Triacylglycerols annotated in human serum by LC-MS/MS with electron-activated dissociation

Serum from women with breast cancer and from healthy volunteers was analysed by reverse-phase liquid chromatography on a quadrupole time-of-flight instrument that can fragment ions by electron-activated dissociation, a method that cleaves along fatty acyl chains and can help locate carbon–carbon double bonds. Triacylglycerols were annotated with LipidIN using its fragmentation library for this dissociation mode. Names give the three fatty acyl chains and are reported for the cohort as a whole, with no amounts.

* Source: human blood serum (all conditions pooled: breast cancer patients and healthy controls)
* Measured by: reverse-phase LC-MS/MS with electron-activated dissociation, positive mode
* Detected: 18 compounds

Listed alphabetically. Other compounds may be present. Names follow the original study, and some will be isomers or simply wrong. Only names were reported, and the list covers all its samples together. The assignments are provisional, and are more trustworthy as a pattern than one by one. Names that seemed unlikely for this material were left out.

TG 14:0_14:0_18:1; TG 14:0_16:0_18:1; TG 14:0_18:2_18:2; TG 14:0_18:2_18:3; TG 16:0_16:0_18:0; TG 16:0_16:0_18:1; TG 16:0_16:1_18:1; TG 16:0_16:1_18:2; TG 16:0_18:0_18:1; TG 16:0_18:1_18:1; TG 16:0_18:1_18:2; TG 16:0_18:2_18:2; TG 18:0_18:0_18:1; TG 18:1_18:1_18:1; TG 18:1_18:1_18:2; TG 18:1_18:1_20:1; TG 18:1_18:2_18:2; TG 18:2_18:2_18:2.

The triacylglycerols are built mainly from palmitic (16:0), stearic (18:0), oleic (18:1) and linoleic (18:2) chains, with some myristic (14:0), palmitoleic (16:1), linolenic (18:3) and eicosenoic (20:1) acyl groups. This chain makeup is typical of circulating lipoprotein triglycerides, which reflect dietary fat and hepatic lipogenesis.